## Fecal metabolite levels in healthy cats and cats with inflammatory bowel disease or alimentary small cell lymphoma

Feces were collected from healthy pet cats and from cats with chronic enteropathy, diagnosed either as inflammatory bowel disease or as alimentary small cell lymphoma, and profiled by untargeted liquid chromatography–tandem mass spectrometry. The two diseases cause similar chronic gut signs and are hard to tell apart, because both involve infiltration of the intestinal wall by small lymphocytes.

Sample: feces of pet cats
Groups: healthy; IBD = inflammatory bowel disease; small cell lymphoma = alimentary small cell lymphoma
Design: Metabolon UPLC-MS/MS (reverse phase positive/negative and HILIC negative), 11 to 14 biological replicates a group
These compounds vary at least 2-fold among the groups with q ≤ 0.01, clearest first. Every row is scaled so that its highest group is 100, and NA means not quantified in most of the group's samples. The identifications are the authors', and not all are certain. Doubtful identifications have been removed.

Docosahexaenoic acid: healthy = 4, IBD = 14, small cell lymphoma = 100; 10-Hydroxystearic acid: healthy = 5, IBD = 30, small cell lymphoma = 100; FAHFA 18:1/18:0;O: healthy = 3, IBD = 18, small cell lymphoma = 100; EPA: healthy = 8, IBD = 8, small cell lymphoma = 100; FA 20:1: healthy = 5, IBD = 34, small cell lymphoma = 100; FA 22:1: healthy = 5, IBD = 21, small cell lymphoma = 100; SM 33:1;O2 (tentative): healthy = 9, IBD = 33, small cell lymphoma = 100; FA 22:5: healthy = 5, IBD = 18, small cell lymphoma = 100; Stearidonic acid: healthy = 9, IBD = 14, small cell lymphoma = 100; 3-Methylglutaconic acid: healthy = 100, IBD = 10, small cell lymphoma = 32; 3-(3-Hydroxyphenyl)propanoic acid: healthy = 100, IBD = 20, small cell lymphoma = 11; Arachidonic acid: healthy = 16, IBD = 32, small cell lymphoma = 100; FA 16:3: healthy = 12, IBD = 21, small cell lymphoma = 100.
FA 16:2: healthy = 13, IBD = 53, small cell lymphoma = 100; Cer 40:2;O2 (tentative): healthy = 19, IBD = 73, small cell lymphoma = 100; o-Tyrosine: healthy = 22, IBD = 55, small cell lymphoma = 100.

Long-chain polyunsaturated fatty acids, among them docosahexaenoic acid, EPA, stearidonic acid and arachidonic acid, peak in the lymphoma group, and inflammatory bowel disease sits in between for most of them. 3-Methylglutaconic acid and 3-(3-hydroxyphenyl)propanoic acid, a bacterial product of dietary polyphenols, are highest in healthy cats. These were pet cats eating their owners' chosen diets, so diet, including fish-based foods, may contribute to the omega-3 differences.